**Uric acid (entries 1 to 195 of 391)**

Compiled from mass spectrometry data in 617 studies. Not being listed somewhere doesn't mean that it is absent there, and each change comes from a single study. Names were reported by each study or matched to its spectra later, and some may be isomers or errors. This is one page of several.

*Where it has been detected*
blood plasma (Homo sapiens) — 56 studies
blood serum (Homo sapiens) — 50 studies
blood serum (Mus musculus) — 48 studies
feces (Mus musculus) — 47 studies
feces (Homo sapiens) — 36 studies
liver (Mus musculus) — 25 studies
blood plasma (Mus musculus) — 19 studies
urine (Homo sapiens) — 16 studies
cecal contents (Mus musculus) — 13 studies
blood serum (Rattus norvegicus) — 12 studies
colon contents (Mus musculus) — 9 studies
saliva (Homo sapiens) — 8 studies
brain (Mus musculus) — 8 studies
blood (Homo sapiens) — 7 studies
heart (Mus musculus) — 7 studies
cecal contents (Gallus gallus) — 6 studies
feces (Rattus norvegicus) — 6 studies
milk (Bos taurus) — 5 studies
kidney (Mus musculus) — 5 studies
blood plasma (Bos taurus) — 4 studies
rumen fluid (Bos taurus) — 4 studies
hippocampus (Mus musculus) — 4 studies
intestinal contents (Mus musculus) — 4 studies
blood plasma (Rattus norvegicus) — 4 studies
blood plasma (Equus caballus) — 3 studies
red blood cells (Homo sapiens) — 3 studies
colon (Mus musculus) — 3 studies
gastrocnemius muscle (Mus musculus) — 3 studies
blood serum (Ovis aries) — 3 studies
liver (Rattus norvegicus) — 3 studies
blood plasma (Sus scrofa) — 3 studies
hindgut (Apis mellifera) — 2 studies
leaf (Arabidopsis thaliana) — 2 studies
blood serum (Bos taurus) — 2 studies
feces (Bos taurus) — 2 studies
blood serum (Capra hircus) — 2 studies
intestinal contents (Cyprinus carpio) — 2 studies
head (Drosophila melanogaster) — 2 studies
blood plasma (Gallus gallus) — 2 studies
blood serum (Gallus gallus) — 2 studies
seminal plasma (Homo sapiens) — 2 studies
cerebrospinal fluid (Homo sapiens) — 2 studies
sputum (Homo sapiens) — 2 studies
breast milk (Homo sapiens) — 2 studies
intestinal contents (Larimichthys crocea) — 2 studies
lung (Mus musculus) — 2 studies
testis (Mus musculus) — 2 studies
placenta (Mus musculus) — 2 studies
tumor-associated macrophages (Mus musculus) — 2 studies
skeletal muscle (Mus musculus) — 2 studies
bone marrow-derived macrophages (Mus musculus) — 2 studies
cerebral cortex (Mus musculus) — 2 studies
quadriceps muscle (Mus musculus) — 2 studies
liver (Oncorhynchus mykiss) — 2 studies
esophagus (Rattus norvegicus) — 2 studies
kidney (Rattus norvegicus) — 2 studies
blood serum (Sus scrofa) — 2 studies
heart (Sus scrofa) — 2 studies
feces (Sus scrofa) — 2 studies
whey (Acetobacter fabarum with Lactococcus lactis with Bos taurus) — 1 study
whey (Acetobacter ghanensis with Lactococcus lactis with Bos taurus) — 1 study
cultured cells (Acinetobacter baumannii) — 1 study
salivary gland (Aedes aegypti) — 1 study
skin (Ahaetulla prasina) — 1 study
cultured cells (Alexandrium pacificum) — 1 study
leaf (Amaranthus caudatus) — 1 study
leaf (Amaranthus cruentus) — 1 study
seed (Amaranthus cruentus) — 1 study
leaf (Amaranthus hypochondriacus) — 1 study
seed (Amaranthus hypochondriacus) — 1 study
feces (Andrias davidianus) — 1 study
whole body (Anopheles coluzzii with Plasmodium falciparum) — 1 study
embryo (Anopheles gambiae) — 1 study
seed (Arabidopsis thaliana) — 1 study
leaf (Arabidopsis thaliana with Pseudomonas syringae) — 1 study
leaf (Avena sativa) — 1 study
coelomic fluid (Azumapecten farreri) — 1 study
brain (Bombus terrestris) — 1 study
hemolymph (Bombus terrestris) — 1 study
midgut (Bombyx mori) — 1 study
whole organism (Bombyx mori) — 1 study
Malpighian tubules (Bombyx mori) — 1 study
whole larva (Bombyx mori) — 1 study
lung (Bos grunniens) — 1 study
liver (Bos grunniens) — 1 study
rumen fluid (Bos grunniens) — 1 study
milk (Bos grunniens) — 1 study
jejunum (Bos grunniens) — 1 study
jejunum (Bos grunniens with Escherichia coli) — 1 study
jejunum (Bos grunniens with Escherichia coli with Pediococcus pentosaceus) — 1 study
liver (Bos taurus) — 1 study
rumen epithelium (Bos taurus) — 1 study
MDBK cells (Bos taurus) — 1 study
rectal contents (Bos taurus) — 1 study
colostrum (Bos taurus) — 1 study
kefir (Bos taurus) — 1 study
mammary gland (Bos taurus) — 1 study
root (Brassica rapa) — 1 study
milk (Bubalus bubalis) — 1 study
ovary (Canis lupus familiaris) — 1 study
blood serum (Canis lupus familiaris) — 1 study
blood plasma (Canis lupus familiaris) — 1 study
blood plasma (Capra hircus) — 1 study
skeletal muscle (Capra hircus) — 1 study
rectal contents (Capra hircus) — 1 study
rumen fluid (Capra hircus) — 1 study
milk (Capra hircus) — 1 study
feces (Capra hircus) — 1 study
ovary (Capra hircus) — 1 study
feces (Cervus elaphus) — 1 study
antler tip mesenchyme (Cervus nippon) — 1 study
cultured cells (Comamonas testosteroni) — 1 study
intestine (Ctenopharyngodon idella) — 1 study
hindgut (Cyprinus carpio) — 1 study
hindgut (Cyprinus carpio with Aeromonas hydrophila) — 1 study
carcass (Drosophila melanogaster) — 1 study
whole body (Drosophila melanogaster) — 1 study
hemolymph (Drosophila melanogaster) — 1 study
milk (Equus asinus) — 1 study
milk (Equus caballus) — 1 study
cultured cells (Escherichia coli) — 1 study
blood serum (Felis catus) — 1 study
feces (Felis catus) — 1 study
lung (Gallus gallus) — 1 study
lung (Gallus gallus with Avian orthoavulavirus 1) — 1 study
ileal contents (Gallus gallus) — 1 study
blood plasma (Gallus gallus with Mycoplasma synoviae) — 1 study
intestinal contents (Gallus gallus) — 1 study
seminal plasma (Gallus gallus) — 1 study
breast muscle (Gallus gallus) — 1 study
cecum (Gallus gallus) — 1 study
feces (Gallus gallus) — 1 study
liver (Gallus gallus) — 1 study
subcutaneous adipose tissue (Gallus gallus domesticus) — 1 study
tempeh (Glycine max with Rhizopus sp.) — 1 study
HEK293 cells (Homo sapiens) — 1 study
nasal cavity (Homo sapiens) — 1 study
liver (Homo sapiens) — 1 study
HL-60 cells (Homo sapiens) — 1 study
HCCLM3 cells (Homo sapiens) — 1 study
myometrium (Homo sapiens) — 1 study
colorectal tumor (Homo sapiens) — 1 study
carotid atherosclerotic plaque (Homo sapiens) — 1 study
bronchoalveolar lavage fluid (Homo sapiens with Mycoplasma pneumoniae) — 1 study
vaginal secretion (Homo sapiens) — 1 study
aortic valve (Homo sapiens) — 1 study
bronchoalveolar lavage fluid (Homo sapiens) — 1 study
colostrum (Homo sapiens) — 1 study
dried blood spot (Homo sapiens) — 1 study
diabetic foot ulcer (Homo sapiens with Staphylococcus aureus) — 1 study
AGS cells (Homo sapiens) — 1 study
colon (Homo sapiens) — 1 study
left atrial appendage (Homo sapiens) — 1 study
monocytes (Homo sapiens) — 1 study
thrombus (Homo sapiens) — 1 study
nasal mucosa (Homo sapiens) — 1 study
tear fluid (Homo sapiens) — 1 study
platelets (Homo sapiens) — 1 study
kidney (Homo sapiens) — 1 study
vitreous humor (Homo sapiens) — 1 study
corneal epithelial cells (Homo sapiens) — 1 study
corneal epithelial cells (Homo sapiens with Panax notoginseng) — 1 study
breast (Homo sapiens) — 1 study
bronchial epithelial lining fluid (Homo sapiens) — 1 study
nasal lavage fluid (Homo sapiens) — 1 study
Ramos cells (Homo sapiens) — 1 study
B cells (Homo sapiens) — 1 study
skin (Homo sapiens) — 1 study
patient-derived xenograft tumor (Homo sapiens with Mus musculus) — 1 study
breast tumor (Homo sapiens) — 1 study
meconium (Homo sapiens) — 1 study
leukocytes (Homo sapiens) — 1 study
HepaRG cells (Homo sapiens) — 1 study
cerebrospinal fluid (Homo sapiens with Trypanosoma brucei) — 1 study
blood plasma (Homo sapiens with Trypanosoma brucei) — 1 study
SCC13 cells (Homo sapiens) — 1 study
semen (Homo sapiens) — 1 study
MCF-7 cells (Homo sapiens) — 1 study
MDA-MB-231 cells (Homo sapiens) — 1 study
milk (Homo sapiens) — 1 study
skeletal muscle (Homo sapiens) — 1 study
glioblastoma xenograft (Homo sapiens with Mus musculus) — 1 study
nasal mucus (Homo sapiens) — 1 study
ascending aorta (Homo sapiens) — 1 study
colorectum (Homo sapiens) — 1 study
OVCAR-8 cells (Homo sapiens) — 1 study
786-O cells (Homo sapiens) — 1 study
THP-1 cells (Homo sapiens) — 1 study
pancreas (Homo sapiens) — 1 study
Panc 10.05 cells (Homo sapiens) — 1 study
ISE6 cells (Ixodes scapularis) — 1 study
ISE6 cells (Ixodes scapularis with Borrelia burgdorferi) — 1 study
ISE6 cells (Ixodes scapularis with Rickettsia buchneri) — 1 study
fermented milk (Lactococcus lactis with Bos taurus) — 1 study
whey (Lactococcus lactis with Bos taurus) — 1 study